**Plasma metabolites in spontaneously hypertensive versus Wistar-Kyoto rats, reversed-phase positive mode**

Spontaneously hypertensive rats (SHR) are an inbred model of essential hypertension, bred from the same outbred Wistar colony in Kyoto as the normotensive Wistar-Kyoto (WKY) rats used as controls. Plasma from 40-week-old rats of both strains was measured by widely targeted reversed-phase LC-MS/MS in positive ionization mode. Acylcarnitines, the carnitine esters that carry fatty acids into mitochondria, are among the compound classes covered.

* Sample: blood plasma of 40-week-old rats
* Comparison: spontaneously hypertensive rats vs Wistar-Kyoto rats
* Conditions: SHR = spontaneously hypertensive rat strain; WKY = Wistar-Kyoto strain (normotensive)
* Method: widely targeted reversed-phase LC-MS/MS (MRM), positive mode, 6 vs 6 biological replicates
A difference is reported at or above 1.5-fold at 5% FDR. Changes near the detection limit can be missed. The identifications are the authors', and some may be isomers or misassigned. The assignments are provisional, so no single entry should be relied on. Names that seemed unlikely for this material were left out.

Of 81 compounds tested, 11 were higher and 11 lower in “SHR” than in “WKY”.

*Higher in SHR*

| molecule | fold | same direction in | q |
| --- | --- | --- | --- |
| Indole-3-acetic acid | 4.2× | 6/6 | 0.0006 |
| Adenosine | 2.8× | 6/6 | 0.001 |
| CAR 3:0 | 2.6× | 6/6 | 0.0004 |
| Ala-Lys | 2.1× | 6/6 | 0.002 |
| CAR 4:0 | 1.9× | 6/6 | 0.001 |
| CAR 5:0;OH | 1.8× | 6/6 | 0.001 |
| Choline | 1.7× | 5/6 | 0.05 |
| CAR 12:1 | 1.7× | 6/6 | 0.005 |
| CAR 6:0 | 1.7× | 6/6 | 0.01 |
| Equol | 1.6× | 5/6 | 0.04 |
| CAR 8:0 | 1.6× | 6/6 | 0.02 |

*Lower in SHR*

| name | fold | same direction in | q |
| --- | --- | --- | --- |
| N1-Methyl-4-pyridone-3-carboxamide | 26× | 6/6 | 2e-09 |
| LPC 20:1 | 2× | 6/6 | 0.002 |
| Trigonelline | 2× | 6/6 | 0.01 |
| LPC 22:4 | 1.8× | 6/6 | 0.003 |
| LPC 14:0 | 1.8× | 6/6 | 0.006 |
| LPC O-18:1 | 1.8× | 6/6 | 0.002 |
| 1-Methylhistamine | 1.7× | 6/6 | 0.003 |
| LPC 18:0 | 1.6× | 6/6 | 0.003 |
| LPC 16:0 | 1.6× | 6/6 | 0.009 |
| Biotin | 1.5× | 6/6 | 0.03 |
| LPC 18:2 | 1.5× | 6/6 | 0.002 |

Short- and medium-chain acylcarnitines (C3 to C8) are higher in SHR, while many lysophosphatidylcholine species are 1.5- to 2-fold lower. N1-methyl-4-pyridone-3-carboxamide, a breakdown product of nicotinamide, shows the largest change at 25.6-fold lower in SHR. Indole-3-acetic acid and equol, which depend partly on gut bacteria and diet, are higher in SHR, so strain differences in microbiota may contribute.